# Golgi lipids in human U251 glioma cells expressing IDH1 R132H, with and without the mutant-IDH1 inhibitor AGI5198

U251 glioma cells were engineered by lentiviral transduction to express the cancer-associated IDH1 R132H variant, which converts alpha-ketoglutarate into the oncometabolite D-2-hydroxyglutarate. AGI5198 is a selective inhibitor of mutant IDH1 that blocks D-2-hydroxyglutarate production. Golgi-enriched fractions were isolated with a commercial kit from inhibitor-treated and vehicle-treated cells, and their nonpolar lipids were profiled by reversed-phase LC-MS in negative ion mode.

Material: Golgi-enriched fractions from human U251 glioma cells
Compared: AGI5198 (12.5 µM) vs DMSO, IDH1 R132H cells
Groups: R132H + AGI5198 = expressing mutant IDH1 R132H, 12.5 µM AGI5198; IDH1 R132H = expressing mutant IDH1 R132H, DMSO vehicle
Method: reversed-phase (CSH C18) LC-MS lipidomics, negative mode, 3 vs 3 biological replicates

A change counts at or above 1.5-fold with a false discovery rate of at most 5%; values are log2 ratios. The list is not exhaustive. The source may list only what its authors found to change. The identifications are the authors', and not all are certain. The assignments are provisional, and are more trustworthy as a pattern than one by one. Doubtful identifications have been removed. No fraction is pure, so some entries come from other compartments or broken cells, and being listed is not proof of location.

Of 11 compounds tested, 1 was higher and none lower in “R132H + AGI5198” than in “IDH1 R132H”.

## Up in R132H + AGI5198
PE 18:1_20:4: +0.7, 3/3 agree, q=0.03

One phosphatidylethanolamine, carrying an oleoyl and an arachidonoyl chain, was higher with the inhibitor. Golgi fractions from wild-type and R132C cells resemble the inhibitor-treated ones for this lipid, so the difference mainly sets the untreated R132H fractions apart. Kit-based Golgi preparations are enriched rather than pure.